Title: Liver NAD+ metabolome after oral nicotinamide riboside versus nicotinic acid in male C57BL/6J mice

Twelve-week-old male C57BL/6J mice received a single oral gavage of nicotinamide riboside chloride at 185 mg/kg or an equimolar dose of nicotinic acid. Livers were freeze-clamped between 15 minutes and 12 hours later, with all harvests at about 2 pm, and the time points are pooled here. Nicotinic acid reaches NAD+ through the Preiss-Handler pathway via NAMN and NAAD, whereas nicotinamide riboside is phosphorylated to NMN.

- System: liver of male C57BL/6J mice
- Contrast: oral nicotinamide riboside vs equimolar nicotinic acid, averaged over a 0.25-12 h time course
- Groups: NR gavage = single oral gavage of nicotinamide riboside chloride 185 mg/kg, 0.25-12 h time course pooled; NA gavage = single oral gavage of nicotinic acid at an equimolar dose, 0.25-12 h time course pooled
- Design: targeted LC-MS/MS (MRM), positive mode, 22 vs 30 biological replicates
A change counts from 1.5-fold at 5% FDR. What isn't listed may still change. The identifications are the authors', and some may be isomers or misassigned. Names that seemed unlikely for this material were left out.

Of 12 compounds compared, 4 were higher and 2 lower in “NR gavage” than in “NA gavage”.

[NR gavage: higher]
Nicotinamide riboside: 10×, 22/22 agree; N1-Methyl-2-pyridone-5-carboxamide: 2.4×, 19/21 agree; Nicotinamide: 2.2×, 21/22 agree; N1-Methyl-4-pyridone-3-carboxamide: 1.6×, 18/22 agree.

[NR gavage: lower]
ADP-ribose: 2.8×, 17/22 agree; NADP+: 1.7×, 18/22 agree.

NR, nicotinamide and the nicotinamide clearance products Me2PY and Me4PY are higher after NR, which fits NR being partly broken down to nicotinamide. ADP-ribose and NADP+ are lower after NR than after nicotinic acid. Because all time points are averaged, differences in timing between the two vitamins can appear as differences in level.